## Isobutanol

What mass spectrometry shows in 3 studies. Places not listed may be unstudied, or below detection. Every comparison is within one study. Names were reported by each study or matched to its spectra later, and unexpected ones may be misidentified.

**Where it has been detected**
  feces (Homo sapiens) — 1 study
  fruiting body (Tuber magnatum) — 1 study
  cheese (microbial community with Bos taurus) — 1 study